## Lipids detected in whole eyes of adult male C57BL/6J mice

Whole eyes were taken from 8-week-old male C57BL/6J mice and profiled by reversed-phase liquid chromatography–tandem mass spectrometry in positive ion mode. The study pairs conventional collision-induced fragmentation, which gives fatty acyl composition, with oxygen attachment dissociation, which locates carbon–carbon double bonds. The eye includes the retina, whose photoreceptor membranes carry unusual very long-chain polyunsaturated fatty acids made by the elongase ELOVL4.

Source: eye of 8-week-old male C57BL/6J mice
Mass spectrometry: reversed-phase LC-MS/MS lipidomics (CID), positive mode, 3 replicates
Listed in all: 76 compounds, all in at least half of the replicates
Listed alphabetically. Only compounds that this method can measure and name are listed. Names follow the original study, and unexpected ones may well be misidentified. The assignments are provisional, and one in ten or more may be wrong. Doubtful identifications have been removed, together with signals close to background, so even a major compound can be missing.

CAR 16:0
CAR 18:0
CAR 18:1
CAR 18:3
CAR 20:1
CAR 20:3
CAR 20:4
CAR 20:5
CAR 22:4
CAR 22:5
CAR 22:6
CAR 24:1
Cer 18:1;O2/24:0
Cer 18:1;O2/24:1
DG 18:0_20:4
HexCer 18:1;O2/24:2;O
LPC O-18:1
PC 14:0_14:0
PC 14:0_16:1
PC 14:0_22:6
PC 16:0_16:0
PC 16:0_16:1
PC 16:0_20:4
PC 16:0_20:5
PC 16:0_22:6
PC 16:0_24:6
PC 16:0_32:6
PC 16:0_34:5
PC 16:0_34:6
PC 16:0_36:6
PC 16:1_18:2
PC 18:0_20:1
PC 18:0_20:3
PC 18:0_24:6
PC 18:0_34:5
PC 18:1_20:4
PC 18:1_34:6
PC 18:1_36:5
PC 18:1_36:6
PC 18:3_36:6
PC 20:2_22:6
PC 20:4_32:6
PC 20:4_34:6
PC 22:6_22:6
PC 22:6_24:6
PC 22:6_28:6
PC 22:6_30:6
PC 22:6_32:5
PC 22:6_32:6
PC 22:6_34:5
PC 22:6_34:6
PC 22:6_36:6
PC O-36:3
PE 16:0_20:4
PE 18:1_20:4
PE 18:1_22:6
PE 22:6_22:6
PE P-16:0_18:1
PE P-18:0_20:3
PE P-18:0_24:6
PS 18:0_20:4
PS 18:1_22:6
PS 22:4_22:6
PS 22:5_22:6
PS 22:6_24:5
PS 22:6_24:6
SM 16:0;O2/18:0
SM 18:1;O2/14:0
SM 18:1;O2/26:0
SM 18:1;O2/26:1
SM 18:2;O2/20:0
SM 18:2;O2/22:0
ST 27:2;O
TG 14:0_16:0_16:0
TG 16:0_20:4_22:6
TG 18:1_18:1_18:2

Many phosphatidylcholines pair docosahexaenoic acid (22:6) or palmitate with a very long polyunsaturated chain (32:6, 34:6, 36:6), the lipid signature of retinal photoreceptors. A series of long-chain acylcarnitines and several docosahexaenoyl phosphatidylserines are also detected. The whole eye mixes retina, lens, pigment epithelium and other tissues, and it contains blood.